# Protein abundance in callus of Arabidopsis thaliana (rows 1–233 of 13545)

Callus is a mass of dedifferentiated plant cells grown on culture medium. This sample is Arabidopsis callus grown under continuous light. Proteins were measured by label-free mass spectrometry, with abundance estimated from iBAQ values.

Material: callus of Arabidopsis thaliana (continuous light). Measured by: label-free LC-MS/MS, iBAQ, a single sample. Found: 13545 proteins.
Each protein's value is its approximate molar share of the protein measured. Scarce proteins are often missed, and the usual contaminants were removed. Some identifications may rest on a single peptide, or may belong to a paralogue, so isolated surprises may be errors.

1. ADH1 – Alcohol dehydrogenase class-P — 0.61%
2. BGLU23 – Beta-glucosidase 23 — 0.51%
3. BGLU22 – Beta-glucosidase 22 — 0.46%
4. LTP2 – Non-specific lipid-transfer protein 2 — 0.45%
5. RPS8A – Small ribosomal subunit protein eS8z — 0.44%
6. A1 — 0.43%
7. GAPC1 – Glyceraldehyde-3-phosphate dehydrogenase GAPC1, cytosolic — 0.42%
8. PBP1 – PYK10-binding protein 1 — 0.39%
9. JAL33 – Jacalin-related lectin 33 — 0.38%
10. RPL23AB – Large ribosomal subunit protein uL23y — 0.38%
11. RPL9B – Large ribosomal subunit protein uL6z/uL6y — 0.36%
12. TUBB3 — 0.35%
13. At1g07660 – Histone H4 — 0.35%
14. PRXIIB – Peroxiredoxin-2B — 0.34%
15. DJ1A – Protein DJ-1 homolog A — 0.34%
16. PME18 – Pectinesterase/pectinesterase inhibitor 18 — 0.34%
17. CYP18-4 – Peptidyl-prolyl cis-trans isomerase CYP18-4 — 0.34%
18. VDAC1 – Mitochondrial outer membrane protein porin 1 — 0.34%
19. RPS20A – Small ribosomal subunit protein uS10z/uS10x — 0.33%
20. RPS13B – Small ribosomal subunit protein uS15y — 0.32%
21. CYP18-3 – Peptidyl-prolyl cis-trans isomerase CYP18-3 — 0.31%
22. RPS28A – Small ribosomal subunit protein eS28z/eS28y — 0.31%
23. ENO2 – Bifunctional enolase 2/transcriptional activator — 0.3%
24. ACT7 – Actin-7 — 0.3%
25. RPL27AB – Large ribosomal subunit protein uL15y — 0.3%
26. At2g31390 – Probable fructokinase-1 — 0.3%
27. At5g08690 – ATP synthase subunit beta-2, mitochondrial — 0.3%
28. RPL14B – Large ribosomal subunit protein eL14y — 0.29%
29. LTP10 – Non-specific lipid-transfer protein 10 — 0.29%
30. LOS1 – Elongation factor 2 — 0.29%
31. RPS17B – Small ribosomal subunit protein eS17y — 0.28%
32. RPL8C – Large ribosomal subunit protein uL2x — 0.28%
33. RPL18C – Large ribosomal subunit protein eL18x — 0.28%
34. TUBA4 — 0.28%
35. AT1G03230 — 0.27%
36. RPL30C – Large ribosomal subunit protein eL30x — 0.27%
37. At1g53240 – Malate dehydrogenase 1, mitochondrial — 0.27%
38. At2g28790 – Pathogenesis-related thaumatin superfamily protein — 0.26%
39. H2B – Histone H2B.6 — 0.26%
40. AT5G26260 — 0.25%
41. At5g19510 – Elongation factor 1-beta 2 — 0.25%
42. CYP19-1 – Peptidyl-prolyl cis-trans isomerase CYP19-1 — 0.25%
43. AGP31 – Non-classical arabinogalactan protein 31 — 0.24%
44. ASP2 – Aspartate aminotransferase, cytoplasmic isozyme 1 — 0.24%
45. APX1 – L-ascorbate peroxidase 1, cytosolic — 0.24%
46. RPSaA – Small ribosomal subunit protein uS2z — 0.24%
47. RPL15A – Large ribosomal subunit protein eL15z — 0.24%
48. RPS11A – Small ribosomal subunit protein uS17z — 0.24%
49. CICDH – Cytosolic isocitrate dehydrogenase [NADP] — 0.24%
50. RPL23A – Large ribosomal subunit protein uL14x/uL14z/uL14y — 0.23%
51. RPL6B – Large ribosomal subunit protein eL6y — 0.23%
52. VDAC3 – Mitochondrial outer membrane protein porin 3 — 0.23%
53. RPS4B – Small ribosomal subunit protein eS4y — 0.23%
54. RPS14C – Small ribosomal subunit protein uS11x — 0.23%
55. RPL32A – Large ribosomal subunit protein eL32z — 0.22%
56. RPL37AC – Large ribosomal subunit protein eL43y — 0.22%
57. RPL26A – Large ribosomal subunit protein uL24z — 0.22%
58. NAI2 – TSA1-like protein — 0.22%
59. RUB1 – Ubiquitin-NEDD8-like protein RUB1 — 0.22%
60. RPL5A – Large ribosomal subunit protein uL18z — 0.21%
61. AT1G03220 — 0.21%
62. RPS2C – Small ribosomal subunit protein uS5x — 0.21%
63. GLN1-3 – Glutamine synthetase cytosolic isozyme 1-3 — 0.21%
64. PER23 – Peroxidase 23 — 0.21%
65. HSP90-2 – Heat shock protein 90-2 — 0.21%
66. AAC1 – ADP,ATP carrier protein 1, mitochondrial — 0.21%
67. RPL11B – Large ribosomal subunit protein uL5y/uL5x/uL5w — 0.21%
68. TIL – Temperature-induced lipocalin-1 — 0.21%
69. At3g62290 – AT3G62290 protein — 0.2%
70. MDH1 – Malate dehydrogenase 1, cytoplasmic — 0.2%
71. HSP70-1 – Heat shock 70 kDa protein 1 — 0.2%
72. RAN1 – GTP-binding nuclear protein Ran-1 — 0.2%
73. At2g43610 – Endochitinase At2g43610 — 0.2%
74. FBA8 – Fructose-bisphosphate aldolase 8, cytosolic — 0.2%
75. P23-1 – Co-chaperone protein p23-1 — 0.2%
76. At1g52740 – Probable histone H2A variant 3 — 0.19%
77. At1g78850 – EP1-like glycoprotein 3 — 0.19%
78. JAL34 – Jacalin-related lectin 34 — 0.19%
79. NIT1 – Nitrilase 1 — 0.19%
80. RPL28A – Large ribosomal subunit protein eL28z — 0.19%
81. RPL18AB – Large ribosomal subunit protein eL20y — 0.19%
82. ARP1 – Large ribosomal subunit protein uL3z — 0.19%
83. MS1 – 5-methyltetrahydropteroyltriglutamate--homocysteine methyltransferase 1 — 0.19%
84. RPL4D – Large ribosomal subunit protein uL4y — 0.19%
85. At3g08030 – Uncharacterized protein At3g08030 — 0.19%
86. PER30 – Peroxidase 30 — 0.18%
87. PGK3 – Phosphoglycerate kinase 3, cytosolic — 0.18%
88. FIB1 – rRNA 2'-O-methyltransferase fibrillarin 1 — 0.18%
89. RPS6B – Small ribosomal subunit protein eS6y — 0.17%
90. LTP1 – Non-specific lipid-transfer protein 1 — 0.17%
91. RPS16A – Small ribosomal subunit protein uS9z — 0.17%
92. RPS15AA – Small ribosomal subunit protein uS8z/uS8w — 0.17%
93. PER37 – Peroxidase 37 — 0.17%
94. FSD1 – Superoxide dismutase [Fe] 1, chloroplastic — 0.17%
95. RPS3B – Small ribosomal subunit protein uS3y — 0.17%
96. ADK1 – Adenosine kinase 1 — 0.17%
97. ELF5A-2 – Eukaryotic translation initiation factor 5A-2 — 0.17%
98. At1g30230 – Elongation factor 1-delta 1 — 0.17%
99. GLL22 – GDSL esterase/lipase 22 — 0.17%
100. HTR2 – Histone H3.1 — 0.16%
101. CTIMC – Triosephosphate isomerase, cytosolic — 0.16%
102. RPP3B – Large ribosomal subunit protein P3y — 0.16%
103. BIP2 – Heat shock 70 kDa protein BIP2 — 0.16%
104. RPP2A – Large ribosomal subunit protein P2z — 0.16%
105. RPL27B – Large ribosomal subunit protein eL27y — 0.16%
106. RPS5A – Small ribosomal subunit protein uS7z — 0.16%
107. RPS27AB – Ubiquitin-ribosomal protein eS31y fusion protein — 0.16%
108. TRX3 – Thioredoxin H3 — 0.16%
109. SUS1 – Sucrose synthase 1 — 0.16%
110. CWINV1 – Beta-fructofuranosidase, insoluble isoenzyme CWINV1 — 0.15%
111. At2g07698 – ATP synthase subunit alpha, mitochondrial — 0.15%
112. CBSX3 – CBS domain-containing protein CBSX3, mitochondrial — 0.15%
113. RPL7AB – Large ribosomal subunit protein eL8y — 0.15%
114. At5g20950 – Beta-D-glucan exohydrolase-like protein — 0.15%
115. PER34 – Peroxidase 34 — 0.15%
116. CPN10 – 10 kDa chaperonin, mitochondrial — 0.15%
117. GSTF9 – Glutathione S-transferase F9 — 0.15%
118. RPS9B – Small ribosomal subunit protein uS4z — 0.14%
119. PDC1 – Pyruvate decarboxylase 1 — 0.14%
120. DIR6 – Dirigent protein 6 — 0.14%
121. NDK1 – Nucleoside diphosphate kinase 1 — 0.14%
122. GSTU19 – Glutathione S-transferase U19 — 0.14%
123. LAP1 – Leucine aminopeptidase 1 — 0.14%
124. RPL21A – Large ribosomal subunit protein eL21z/eL21y — 0.14%
125. ACO3 – Aconitate hydratase 3, mitochondrial — 0.14%
126. RPL38A – Large ribosomal subunit protein eL38z/eL38y — 0.13%
127. At5g11200 – RNA helicase — 0.13%
128. RPS23B – Small ribosomal subunit protein uS12y — 0.13%
129. RPL13B – Large ribosomal subunit protein eL13z — 0.13%
130. GLX1 – Lactoylglutathione lyase GLX1 — 0.13%
131. LPD1 – Dihydrolipoyl dehydrogenase 1, mitochondrial — 0.13%
132. At1g33590 – Leucine-rich repeat (LRR) family protein — 0.13%
133. VDAC2 – Mitochondrial outer membrane protein porin 2 — 0.13%
134. RACK1A – Small ribosomal subunit protein RACK1z — 0.13%
135. GLL23 – Inactive GDSL esterase/lipase-like protein 23 — 0.13%
136. NIT2 – Nitrilase 2 — 0.13%
137. At1g57720 – Probable elongation factor 1-gamma 2 — 0.13%
138. At4g25900 – glucose-6-phosphate 1-epimerase — 0.13%
139. RPP0B – Large ribosomal subunit protein uL10y — 0.13%
140. GASA1 – Gibberellin-regulated protein 1 — 0.12%
141. AT3G47800 — 0.12%
142. RPL10C – Large ribosomal subunit protein uL16x — 0.12%
143. At3g18280 – (thale cress) hypothetical protein — 0.12%
144. RPS18A – Small ribosomal subunit protein uS13z/uS13y/uS13x — 0.12%
145. MPT3 – Mitochondrial phosphate carrier protein 3, mitochondrial — 0.12%
146. SAHH1 – Adenosylhomocysteinase 1 — 0.12%
147. METK3 – S-adenosylmethionine synthase 3 — 0.12%
148. At1g58270 – Expressed protein — 0.12%
149. EIF4A1 – Eukaryotic initiation factor 4A-1 — 0.12%
150. RBG7 – Glycine-rich RNA-binding protein 7 — 0.12%
151. RPS7C – Small ribosomal subunit protein eS7x — 0.12%
152. GSTF2 – Glutathione S-transferase F2 — 0.12%
153. MPPalpha1 – Probable mitochondrial-processing peptidase subunit alpha-1, mitochondrial — 0.12%
154. FBA3 – Fructose-bisphosphate aldolase 3, chloroplastic — 0.12%
155. BGLU21 – Beta-glucosidase 21 — 0.12%
156. MPPbeta – Probable mitochondrial-processing peptidase subunit beta, mitochondrial — 0.12%
157. RPL7B – Large ribosomal subunit protein uL30y — 0.12%
158. VHA-B1 – V-type proton ATPase subunit B1 — 0.12%
159. At2g20420 – Succinate--CoA ligase [ADP-forming] subunit beta, mitochondrial — 0.12%
160. MDAR1 – Monodehydroascorbate reductase 1, peroxisomal — 0.11%
161. CHI-B – Basic endochitinase B — 0.11%
162. RPS24B – Small ribosomal subunit protein eS24y — 0.11%
163. ALAAT1 – Alanine aminotransferase 1, mitochondrial — 0.11%
164. At5g19440 – NAD-dependent epimerase/dehydratase domain-containing protein — 0.11%
165. PAB1 – Proteasome subunit alpha type-2-A — 0.11%
166. PSAT1 – Phosphoserine aminotransferase 1, chloroplastic — 0.11%
167. CPN60 – Chaperonin CPN60, mitochondrial — 0.11%
168. RBG2 – Glycine-rich RNA-binding protein 2, mitochondrial — 0.11%
169. HOL2 – Probable thiol methyltransferase 1 — 0.11%
170. FQR1 – NAD(P)H dehydrogenase (quinone) FQR1 — 0.11%
171. At4g21620 – (thale cress) hypothetical protein — 0.11%
172. RPL17B – Large ribosomal subunit protein uL22y — 0.1%
173. OSM34 – Osmotin-like protein OSM34 — 0.1%
174. NOP56 — 0.1%
175. PER49 – Peroxidase 49 — 0.1%
176. ALDH7B4 – Aldehyde dehydrogenase family 7 member B4 — 0.1%
177. PER22 – Peroxidase 22 — 0.1%
178. EBP1 – ERBB-3 BINDING PROTEIN 1 — 0.1%
179. RPS3AB – Small ribosomal subunit protein eS1y — 0.1%
180. CDC48A – Cell division control protein 48 homolog A — 0.1%
181. VHA-A – V-type proton ATPase catalytic subunit A — 0.1%
182. HINT1 – Adenylylsulfatase HINT1 — 0.1%
183. PED1 – 3-ketoacyl-CoA thiolase 2, peroxisomal — 0.099%
184. METK4 – S-adenosylmethionine synthase 4 — 0.099%
185. At3g58610 – Ketol-acid reductoisomerase, chloroplastic — 0.098%
186. IDH1 – Isocitrate dehydrogenase [NAD] regulatory subunit 1, mitochondrial — 0.098%
187. CYS4 – Cysteine proteinase inhibitor 4 — 0.098%
188. GAMMACA2 – Gamma carbonic anhydrase 2, mitochondrial — 0.098%
189. RPS28C – Small ribosomal subunit protein eS28x — 0.098%
190. PRXIIF – Peroxiredoxin-2F, mitochondrial — 0.098%
191. GDH2 – Glutamate dehydrogenase 2 — 0.097%
192. CYP19-3 – Peptidyl-prolyl cis-trans isomerase CYP19-3 — 0.097%
193. SDH1-1 – Succinate dehydrogenase [ubiquinone] flavoprotein subunit 1, mitochondrial — 0.096%
194. BAG7 – BAG family molecular chaperone regulator 7 — 0.096%
195. At2g20490 – H/ACA ribonucleoprotein complex subunit 3-like protein — 0.096%
196. PGDH1 – D-3-phosphoglycerate dehydrogenase 1, chloroplastic — 0.096%
197. RPS27D – Small ribosomal subunit protein eS27w — 0.095%
198. EXPA4 – Expansin-A4 — 0.095%
199. UCRY – Cytochrome b-c1 complex subunit 10, mitochondrial — 0.094%
200. RPL30B – Large ribosomal subunit protein eL30y — 0.093%
201. TCTP1 – Translationally-controlled tumor protein 1 — 0.093%
202. TEB – Protein TEEBE — 0.093%
203. PDH2 – Pyruvate dehydrogenase E1 component subunit beta-1, mitochondrial — 0.093%
204. HSP70-10 – Heat shock 70 kDa protein 10, mitochondrial — 0.093%
205. PBA1 – Proteasome subunit beta type-6 — 0.093%
206. VHA-c3 — 0.092%
207. RPL12B – Large ribosomal subunit protein uL11y — 0.092%
208. AT3G44100 — 0.092%
209. At4g30010 – AT4g30010/F6G3_40 — 0.09%
210. PER32 – Peroxidase 32 — 0.089%
211. At3g20370 – TRAF-like family protein — 0.089%
212. At4g27450 – (thale cress) hypothetical protein — 0.088%
213. LRX3 – Leucine-rich repeat extensin-like protein 3 — 0.088%
214. RPS14A – Small ribosomal subunit protein uS11z — 0.088%
215. BTF3 – Basic transcription factor 3 — 0.088%
216. RPL8A – Large ribosomal subunit protein uL2z — 0.088%
217. RPT6A – 26S proteasome regulatory subunit 8 homolog A — 0.088%
218. AOC4 – Allene oxide cyclase 4, chloroplastic — 0.087%
219. PLAT1 – PLAT domain-containing protein 1 — 0.086%
220. RPS11C – Small ribosomal subunit protein uS17x — 0.086%
221. GSTF10 – Glutathione S-transferase F10 — 0.086%
222. UBC10 – Ubiquitin-conjugating enzyme E2 10 — 0.086%
223. ML3 – MD-2-related lipid-recognition protein 3 — 0.086%
224. RPS26B – Small ribosomal subunit protein eS26z — 0.086%
225. EXLA1 – Expansin-like A1 — 0.086%
226. At5g26280 – AT5g26280/T19G15_130 — 0.086%
227. PLDALPHA1 – Phospholipase D alpha 1 — 0.085%
228. MSD1 – Superoxide dismutase [Mn] 1, mitochondrial — 0.085%
229. NOP5-2 – Probable nucleolar protein 5-2 — 0.085%
230. AIR12 – Auxin-induced in root cultures protein 12 — 0.085%
231. PCNA – Proliferating cellular nuclear antigen 1 — 0.085%
232. At4g20830 – Berberine bridge enzyme-like 19 — 0.084%
233. PLAT2 – PLAT domain-containing protein 2 — 0.084%

Alcohol dehydrogenase ADH1 is the top protein, a marker of low-oxygen metabolism. The ER-body β-glucosidases BGLU23 and BGLU22 follow, along with PBP1 and JAL33; these proteins are typical of roots and point to a root-like character of the callus. Ribosomal proteins are also numerous near the top.